Title: TG 16:0_18:2_20:1

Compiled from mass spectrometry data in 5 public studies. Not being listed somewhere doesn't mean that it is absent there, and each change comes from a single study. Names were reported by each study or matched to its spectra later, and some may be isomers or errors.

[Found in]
* shoot (Arabidopsis thaliana)	1 study
* seed (Arabidopsis thaliana)	1 study
* blood plasma (Mus musculus)	1 study
* skin (Mus musculus)	1 study
* liver (Mus musculus)	1 study

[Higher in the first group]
* 30 ng/ml tunicamycin vs 0.003% DMSO mock, ire1a ire1b double mutant [shoots of 14-day-old Arabidopsis thaliana seedlings grown in vitro]: 2.6x (n=6)
* 100 ng/ml tunicamycin vs 0.01% DMSO mock, ire1a ire1b double mutant [shoots of 14-day-old Arabidopsis thaliana seedlings grown in vitro]: 7.8x (n=6)
* ire1a ire1b double mutant vs wild type, both on 30 ng/ml tunicamycin [shoots of 14-day-old Arabidopsis thaliana seedlings grown in vitro]: 2.9x (n=6)
* ire1a ire1b double mutant vs wild type, both on 100 ng/ml tunicamycin [shoots of 14-day-old Arabidopsis thaliana seedlings grown in vitro]: 8.7x (n=6)